Negative-mode lipid profile of mouse 3T3-derived adipocytes co-cultured with EO771 breast cancer cells

Mouse 3T3 preadipocytes carrying a control Tet vector were differentiated into adipocytes and then co-cultured with EO771 mouse mammary cancer cells to model cancer-associated adipocytes, the fat cells that border invading breast tumours. In this model, tumour cells lower the adipocyte transcription factor Zeb1, which releases lipolysis and the export of fatty acids such as palmitoleic acid. These control cells carry no inducible Zeb1 transgene. Lipids were extracted with methyl tert-butyl ether and measured by reverse-phase LC-MS in negative-ion mode.

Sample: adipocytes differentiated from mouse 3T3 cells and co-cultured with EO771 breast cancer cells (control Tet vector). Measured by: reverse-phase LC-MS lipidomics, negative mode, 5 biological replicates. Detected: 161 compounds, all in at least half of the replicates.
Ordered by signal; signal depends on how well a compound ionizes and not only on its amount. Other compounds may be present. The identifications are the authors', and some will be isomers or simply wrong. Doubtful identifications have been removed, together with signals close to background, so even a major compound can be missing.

LPC 18:0; SM 42:2;O2; PC 16:0_18:1; PC 18:0_18:1; Cer 18:1;O2/16:0; LPC 16:0; PC 16:0_18:0; LPC 18:1; CL 16:0_16:0_18:1_18:1; PC 16:0_16:1; SM 41:1;O2; PC 18:1_18:1; PE 18:0_20:4; PE 18:0_18:1; SM 36:1;O2; PC 16:0_16:0; Cer 18:1;O2/22:0; SM 34:2;O2; PC 16:1_18:1; PC 18:0_20:4; Cer 18:1;O2/18:0.
PC 18:1_18:2; CL 16:0_18:1_18:1_18:1; Cer 18:0;O2/16:0; SM 41:2;O2; PE 18:1_18:1; PE 16:0_18:1; SM 42:1;O2; PC 16:0_20:4; CL 16:0_16:1_18:1_18:1; PG 18:1_18:1; PI 18:0_20:3; PE O-16:1_22:6; PC 18:0_20:3; Cer 18:1;O2/23:0; PE O-18:2_22:6; SM 38:1;O2; LPC 16:1; PC O-18:1_16:0; SM 32:1;O2; Cer 38:1;O2; PE O-16:1_18:2.
PC 18:1_20:4; Cer 18:0;O2/24:1; PC O-18:2_16:0; SM 40:2;O2; PE 16:1_18:1; PE 18:0_20:3; Cer 18:1;O2/20:0; PI 18:1_18:1; PE 18:1_18:2; CL 16:0_18:1_18:1_18:2; PE O-18:1_18:1; PI 18:0_20:4; CL 16:0_16:0_16:0_18:1; PE O-18:1_20:4; Cer 18:0;O2/18:0; PE O-18:1_22:6; PE 18:0_22:6; PE O-18:1_20:3; CL 18:1_18:1_18:1_18:1; LPC 18:2; CL 16:0_16:1_18:1_18:2.
PS 18:0_20:3; PI 16:0_18:1; Cer 18:0;O2/24:0; PE 16:0_20:4; Cer 18:2;O2/16:0; PC O-16:0_16:0; PE 18:1_22:5; PC O-16:1_20:4; PC O-18:1_18:1; PG 16:0_16:1; PE 18:0_22:5; GM3 42:1;O2; PE O-16:0_18:1; PS 18:0_20:4; GM3 42:2;O2; PE O-18:0_18:1; CL 18:0_18:1_18:1_18:1; PG 18:1_18:2; PI 16:1_18:1; PE 16:0_16:1; HexCer 18:1;O2/22:0.
SM 40:1;O2; PC O-18:2_20:4; CL 16:1_16:1_16:1_18:1; PE O-18:1_22:5; CL 18:1_18:1_18:1_18:2; CL 16:1_16:1_18:1_18:2; PS 18:0_22:6; PC O-18:1_20:4; Hex2Cer 18:1;O2/24:0; LPC 22:6; CL 18:1_18:1_18:2_18:2; PC O-18:2_18:1; PC 14:0_16:0; PE O-16:1_16:0; GM3 40:1;O2; PE 18:1_20:3; PI 16:0_20:3; PE 18:1_20:4; PE 16:1_18:2; Cer 18:1;O2/14:0; PS 18:1_18:2.
CL 16:1_18:1_18:2_18:2; PC 18:1_22:6; PI 18:0_18:1; PE 16:0_18:0; PE 18:0_22:4; Hex2Cer 18:1;O2/24:1; LPC 14:0; PE O-18:1_22:4; PA 36:1; PC O-16:0_20:4; CL 16:1_16:1_16:1_18:2; CL 16:1_16:1_16:1_16:1; Cer 42:2;O2; PS 18:0_22:5; Cer 18:1;O2/24:1; PG 16:1_18:1; PI 18:0_22:5; CL 16:1_16:1_18:2_18:2; CL 14:0_16:0_16:0_18:1; HexCer 42:1;O2; PE 16:0_16:0.
SM 34:1;O2; PI 18:1_20:3; Hex2Cer 40:1;O2; Cer 18:1;O2/24:0; PI 18:0_22:6; PI 18:0_18:2; GM3 41:1;O2; CL 14:0_16:0_16:1_18:1; PS 18:1_18:1; GM3 38:1;O2; PC 18:0_22:4; LPE 18:1; PI 18:0_22:4; LPE 20:4; PE O-18:2_18:1; Cer 18:2;O2/24:1; PE 18:0_18:0; PC O-18:1_22:6; LPI 18:0; PI 16:1_16:1; PI 16:1_20:4.
HexCer 18:1;O2/24:1; HexCer 42:2;O2; LPE 22:6; PI 16:1_18:2; HexCer 18:1;O2/24:0; LPE 20:3; LPE 16:0; LPE 16:1; LPI 18:1; PI 18:0_20:2; LPE 18:2; LPI 20:4; GM3 34:1;O2; LPE 22:4.

The top of the list is dominated by phosphatidylcholines, lysophosphatidylcholines, sphingomyelins and ceramides, with mostly palmitoyl, stearoyl and oleoyl chains. Cardiolipins, the mitochondrial inner-membrane lipids, rank prominently, which fits adipocytes with active mitochondria. Triacylglycerols, the main stored lipid of adipocytes, do not appear here, as expected because they ionize poorly in negative mode, so this list describes membrane lipids rather than the lipid droplet.